# Lipid species in human blood plasma from people without a tumor

Blood plasma was collected from adults without a tumor, matched for age and sex to patients with kidney cancer, and its lipids were profiled by reverse-phase liquid chromatography–mass spectrometry. Blood was drawn without fasting or fixed timing. The plasma served as the control material in a study searching for blood biomarkers of fumarate hydratase–deficient renal cell carcinoma.

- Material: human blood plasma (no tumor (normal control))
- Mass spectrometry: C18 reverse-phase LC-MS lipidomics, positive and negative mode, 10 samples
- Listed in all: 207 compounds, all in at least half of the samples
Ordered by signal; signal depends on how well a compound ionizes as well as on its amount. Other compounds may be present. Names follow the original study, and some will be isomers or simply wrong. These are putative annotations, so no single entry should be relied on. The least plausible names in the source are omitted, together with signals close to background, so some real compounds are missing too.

| rank | name |
| --- | --- |
| 1 | TG 16:0_18:1_18:3 |
| 2 | PC 16:0_18:2 |
| 3 | PC 18:1_18:1 |
| 4 | TG 16:0_18:1_18:1 |
| 5 | TG 18:1_18:1_18:3 |
| 6 | PC 16:0_20:4 |
| 7 | PC 38:6 |
| 8 | PC 16:0_18:1 |
| 9 | LPC 16:0 |
| 10 | SM 34:1;O2 |
| 11 | PC 18:0_20:4 |
| 12 | TG 18:1_18:2_18:3 |
| 13 | TG 18:1_18:1_18:1 |
| 14 | TG 16:0_18:0_18:1 |
| 15 | PC 16:0_20:3 |
| 16 | SM 18:1;O2/24:1 |
| 17 | PC 18:0_18:1 |
| 18 | TG 16:0_16:0_18:1 |
| 19 | PC 18:1_20:4 |
| 20 | TG 18:0_18:1_18:1 |
| 21 | PC 18:2_18:2 |
| 22 | PC 18:0_20:3 |
| 23 | SM 40:1;O2 |
| 24 | TG 16:0_16:1_18:1 |
| 25 | SM 42:3;O2 |
| 26 | PC P-38:4 |
| 27 | TG 16:0_18:2_18:3 |
| 28 | PC O-36:4 |
| 29 | SM 40:2;O2 |
| 30 | SM 42:1;O2 |
| 31 | TG 18:1_18:2_20:4 |
| 32 | TG 16:0_18:2_20:4 |
| 33 | LPC 18:2 |
| 34 | TG 16:0_18:1_22:6 |
| 35 | TG 18:2_18:2_18:3 |
| 36 | SM 38:1;O2 |
| 37 | LPC 18:1 |
| 38 | PC P-36:4 |
| 39 | PC 16:0_16:0 |
| 40 | SM 34:2;O2 |
| 41 | PC P-34:2 |
| 42 | PC 36:3 |
| 43 | PC 16:0_20:5 |
| 44 | SM 36:2;O2 |
| 45 | SM 42:2;O2 |
| 46 | PC 18:0_22:6 |
| 47 | SM 36:1;O2 |
| 48 | TG 16:0_18:2_22:6 |
| 49 | TG 17:0_18:1_18:2 |
| 50 | TG 14:0_16:0_18:1 |
| 51 | PC 18:2_20:4 |
| 52 | PC O-38:4 |
| 53 | SM 41:1;O2 |
| 54 | Cer 18:1;O2/24:0 |
| 55 | TG 18:0_18:0_18:1 |
| 56 | TG 14:0_16:0_18:2 |
| 57 | PC 35:2 |
| 58 | PC 16:1_18:2 |
| 59 | TG 18:2_18:2_20:4 |
| 60 | SM 38:2;O2 |
| 61 | CE 18:2 |
| 62 | PC P-36:2 |
| 63 | TG 18:1_18:1_22:6 |
| 64 | PC P-18:1_18:2 |
| 65 | PC 40:5 |
| 66 | PC O-16:0/22:5 |
| 67 | PC 40:7 |
| 68 | LPC 20:4 |
| 69 | TG 16:0_18:0_18:0 |
| 70 | TG 18:1_18:2_22:6 |
| 71 | PC P-38:6 |
| 72 | PC O-34:2 |
| 73 | PC 17:0_20:4 |
| 74 | PC 16:0_22:5 |
| 75 | Cer 18:1;O2/22:0 |
| 76 | PC P-40:6 |
| 77 | Cer 18:1;O2/24:1 |
| 78 | TG 16:0_16:0_18:0 |
| 79 | SM 33:1;O2 |
| 80 | SM 32:1;O2 |
| 81 | PC O-40:6 |
| 82 | PC O-36:2 |
| 83 | SM 34:0;O2 |
| 84 | PC O-32:1 |
| 85 | PC O-18:0_20:4 |
| 86 | PC 15:0_18:2 |
| 87 | SM 39:1;O2 |
| 88 | PC O-38:6 |
| 89 | PC O-16:0/18:2 |
| 90 | SM 18:1;O2/23:1 |
| 91 | SM 35:1;O2 |
| 92 | CE 20:4 |
| 93 | PC O-16:0_18:1 |
| 94 | PC 32:1 |
| 95 | PC 16:0_18:0 |
| 96 | TG 15:0_16:0_18:2 |
| 97 | PC 40:6 |
| 98 | TG 16:0_16:0_16:0 |
| 99 | PC O-40:5 |
| 100 | PC P-18:1_20:4 |
| 101 | Coenzyme Q10 |
| 102 | PC O-42:6 |
| 103 | PC 16:0_18:3 |
| 104 | LPC 22:6 |
| 105 | SM 40:3;O2 |
| 106 | PC 18:0_22:5 |
| 107 | PC 18:0_22:4 |
| 108 | LPC 16:1 |
| 109 | PI 18:0_20:4 |
| 110 | PC 38:7 |
| 111 | PC P-16:0_18:1 |
| 112 | PC O-16:0/20:3 |
| 113 | PC 17:0_18:1 |
| 114 | PC O-16:0_16:0 |
| 115 | PC 30:0 |
| 116 | CAR 18:1 |
| 117 | Cer 18:1;O2/20:0 |
| 118 | CAR 18:2 |
| 119 | LPC O-16:0 |
| 120 | DG 18:1_18:2 |
| 121 | SM 37:1;O2 |
| 122 | LPC P-16:0 |
| 123 | LPC P-18:0 |
| 124 | LPC 20:3 |
| 125 | CE 18:1 |
| 126 | PC P-16:0_16:0 |
| 127 | PC P-36:5 |
| 128 | PC O-16:0/22:6 |
| 129 | Cer 18:1;O2/18:0 |
| 130 | SM 36:0;O2 |
| 131 | Cer 18:1;O2/16:0 |
| 132 | TG 14:0_16:0_16:0 |
| 133 | DG 18:2_18:2 |
| 134 | CE 22:6 |
| 135 | PC 15:0_18:1 |
| 136 | LPC 15:0 |
| 137 | CAR 16:0 |
| 138 | Hex2Cer 18:1;O2/16:0 |
| 139 | PE O-40:6 |
| 140 | Cer 18:0;O2/24:0 |
| 141 | PC 18:0_18:0 |
| 142 | LPC 17:0 |
| 143 | LPC O-18:0 |
| 144 | SM 40:0;O2 |
| 145 | PE P-16:0_18:2 |
| 146 | SM 39:2;O2 |
| 147 | PC 36:6 |
| 148 | LPC 20:1 |
| 149 | LPC 14:0 |
| 150 | PI 36:2 |
| 151 | GlcCer 18:1;O2/24:0 |
| 152 | PC P-18:0/22:5 |
| 153 | PC P-32:1 |
| 154 | LPC 20:5 |
| 155 | Cer 18:0;O2/22:0 |
| 156 | PC 33:0 |
| 157 | GlcCer 18:1;O2/22:0 |
| 158 | LPC 20:2 |
| 159 | Cer 18:0;O2/24:1 |
| 160 | PE P-16:0_20:5 |
| 161 | PC O-34:0 |
| 162 | DG 16:0_18:2 |
| 163 | DG 18:1_18:1 |
| 164 | SM 35:2;O2 |
| 165 | Cer 18:1;O2/23:0 |
| 166 | LPC 18:3 |
| 167 | SM 38:0;O2 |
| 168 | LPC 22:5 |
| 169 | CAR 14:1 |
| 170 | PC O-40:2 |
| 171 | PE P-16:0_22:4 |
| 172 | CE 20:5 |
| 173 | GlcCer 18:1;O2/24:1 |
| 174 | CAR 18:0 |
| 175 | CAR 10:0 |
| 176 | PE P-16:0_18:1 |
| 177 | SM 18:1;O2/18:2 |
| 178 | PC O-42:2 |
| 179 | CE 20:3 |
| 180 | CAR 16:1 |
| 181 | GlcCer 18:1;O2/16:0 |
| 182 | Cer 18:0;O2/16:0 |
| 183 | CAR 14:2 |
| 184 | LacCer 18:1;O2/24:1 |
| 185 | PE O-40:5 |
| 186 | LPC 22:4 |
| 187 | SM 42:0;O2 |
| 188 | SM 41:0;O2 |
| 189 | PI 36:1 |
| 190 | PC P-34:3 |
| 191 | DG 18:1_20:4 |
| 192 | SM 32:0;O2 |
| 193 | CAR 12:0 |
| 194 | CE 18:3 |
| 195 | DG 16:0_18:1 |
| 196 | CE 22:5 |
| 197 | CAR 14:0 |
| 198 | PI 34:2 |
| 199 | LacCer 18:1;O2/24:0 |
| 200 | SM 33:2;O2 |
| 201 | CAR 8:0 |
| 202 | SM 35:0;O2 |
| 203 | SM 33:0;O2 |
| 204 | PC O-40:0 |
| 205 | PC P-32:2 |
| 206 | Sphingosine |
| 207 | DG 18:0_18:1 |

Triacylglycerols and phosphatidylcholines rich in palmitate, oleate, linoleate and arachidonate lead the list, followed by sphingomyelins and lysophosphatidylcholines. Because participants were not fasted, triacylglycerol levels may vary with recent meals.